PC O-32:1

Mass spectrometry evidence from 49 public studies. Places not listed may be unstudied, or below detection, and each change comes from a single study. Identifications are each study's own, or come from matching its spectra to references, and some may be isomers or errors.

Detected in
- blood plasma (Homo sapiens): 5 studies
- heart (Mus musculus): 4 studies
- blood serum (Homo sapiens): 3 studies
- blood plasma (Macaca mulatta with Plasmodium knowlesi): 2 studies
- brain (Mus musculus): 2 studies
- lung (Canis lupus familiaris): 1 study
- lung (Canis lupus familiaris with Toxocara canis): 1 study
- CHO-DXB11 cells (Cricetulus griseus): 1 study
- Huh7 cells (Homo sapiens): 1 study
- iPSC-derived neural cells (Homo sapiens): 1 study
- skeletal muscle (Homo sapiens): 1 study
- iPSC-derived brain organoids (Homo sapiens): 1 study
- heart left ventricle (Homo sapiens): 1 study
- colorectal tumor (Homo sapiens): 1 study
- neuroblastoma PDX-derived organoid cells (Homo sapiens): 1 study
- HCT116 cells (Homo sapiens): 1 study
- DLD-1 cells (Homo sapiens): 1 study
- colorectal cancer organoids (Homo sapiens): 1 study
- HEK293 cells (Homo sapiens): 1 study
- HepG2 cells (Homo sapiens): 1 study
- THP-1 macrophages (Homo sapiens): 1 study
- esophageal squamous cell carcinoma cells (Homo sapiens): 1 study
- corpus callosum (Homo sapiens): 1 study
- monocyte-derived macrophages (Homo sapiens with Mycobacterium tuberculosis): 1 study
- blood plasma (Macaca fascicularis with Plasmodium knowlesi): 1 study
- bone marrow plasma (Macaca fascicularis with Plasmodium knowlesi): 1 study
- bone marrow plasma (Macaca mulatta with Plasmodium knowlesi): 1 study
- gastrocnemius muscle (Mus musculus): 1 study
- spleen B cells (Mus musculus): 1 study
- C2C12 cells (Mus musculus): 1 study
- hepatocytes (Mus musculus): 1 study
- subcutaneous adipose tissue (Mus musculus): 1 study
- renal proximal tubule cells (Mus musculus): 1 study
- inner ear (Mus musculus): 1 study
- CD8-positive T cells (Mus musculus): 1 study
- brown adipose tissue (Mus musculus): 1 study
- blood plasma (Mus musculus): 1 study
- testis (Mus musculus): 1 study
- cerebral cortex (Mus musculus): 1 study
- colon contents (Mus musculus): 1 study
- colon contents (Mus musculus with Trichinella spiralis): 1 study
- blood plasma (Rattus norvegicus): 1 study

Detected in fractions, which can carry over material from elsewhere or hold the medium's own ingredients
- bone marrow, blood plasma (Macaca mulatta with Plasmodium knowlesi): 1 study
- BV-2 cells, culture medium (Mus musculus): 1 study
- SK-N-SH cells, virions (Tick-borne encephalitis virus with Homo sapiens): 1 study

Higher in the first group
- splenic CD8+ T cells from 8-week-old C57BL/6J mice, cultured in vitro | 24 h activation vs naive (0 h) | 2.1x (n=3)
- splenic CD8+ T cells from 8-week-old C57BL/6J mice, cultured in vitro | 48 h activation vs naive (0 h) | 32x (n=3)
- splenic CD8+ T cells from 8-week-old C57BL/6J mice, cultured in vitro | 96 h after activation vs naive (0 h) | 33x (n=3)
- heart tissue of C57BL/6J mice | four weeks of swimming exercise vs sedentary | 1.9x (n=5)